**Culture-medium metabolites of Nlrp3-knockout versus wild-type mouse macrophages after LPS priming and ATP**

Bone marrow-derived macrophages from wild-type mice and from mice lacking NLRP3 were primed with lipopolysaccharide for 4 hours and then stimulated with extracellular ATP for 30 minutes. NLRP3 is the sensor that assembles the inflammasome in response to ATP, driving caspase-1 activation, IL-1β release and pyroptotic death. The conditioned medium was profiled by untargeted negative-mode LC-MS.

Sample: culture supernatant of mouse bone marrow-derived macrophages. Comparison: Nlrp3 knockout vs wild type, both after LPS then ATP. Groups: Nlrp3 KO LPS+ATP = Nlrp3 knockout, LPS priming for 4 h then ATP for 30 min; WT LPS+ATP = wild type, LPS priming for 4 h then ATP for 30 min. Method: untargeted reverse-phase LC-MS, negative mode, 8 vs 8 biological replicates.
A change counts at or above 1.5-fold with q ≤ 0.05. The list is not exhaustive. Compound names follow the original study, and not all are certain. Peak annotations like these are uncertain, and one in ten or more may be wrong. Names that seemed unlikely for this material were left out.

Of 42 compounds compared, none was higher and 3 lower in “Nlrp3 KO LPS+ATP” than in “WT LPS+ATP”.

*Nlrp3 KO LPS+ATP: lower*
compound,factor,same_direction_in,q
PG 16:0_18:1,4.1×,7/8,0.02
IMP,2.1×,8/8,7e-08
Succinic acid,1.6×,8/8,0.01

A phosphatidylglycerol, IMP and succinic acid are lower in knockout medium than in wild-type medium. Part of this difference is already seen in unstimulated knockout cells, so it may reflect the genotype or mouse background and not inflammasome activation itself.